3-Methoxy-4-hydroxyphenylglycol sulfate

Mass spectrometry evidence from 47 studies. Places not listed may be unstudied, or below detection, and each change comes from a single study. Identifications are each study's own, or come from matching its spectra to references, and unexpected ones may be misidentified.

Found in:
• blood serum (Homo sapiens) [14 studies]
• blood plasma (Homo sapiens) [5 studies]
• urine (Homo sapiens) [5 studies]
• blood serum (Mus musculus) [5 studies]
• blood plasma (Bos taurus) [4 studies]
• blood serum (Rattus norvegicus) [3 studies]
• blood plasma (Rattus norvegicus) [2 studies]
• blood serum (Sus scrofa) [2 studies]
• blood serum (Canis lupus familiaris) [1 study]
• blood serum (Felis catus) [1 study]
• cerebrospinal fluid (Homo sapiens) [1 study]
• uterine fluid (Homo sapiens) [1 study]
• trigeminal nucleus caudalis (Rattus norvegicus) [1 study]
• urine (Rattus norvegicus) [1 study]

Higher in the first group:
• carbapenem-susceptible K. pneumoniae sepsis vs culture-negative sepsis — serum of adult sepsis patients — 2× (n=15)
• fatal vs asymptomatic COVID-19 — serum of adult COVID-19 patients without major comorbidities — 3.8× (n=16)

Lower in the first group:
• 30 days after discharge vs acute COVID-19 — blood plasma of patients with non-severe COVID-19 — 3.4× (n=40)
• liver cirrhosis vs healthy — human blood serum — 4.4× (n=26)
• early supplementary milk replacer vs sow's milk only — jejunal contents of 21-day-old Bamei suckling piglets — 3.1× (n=17)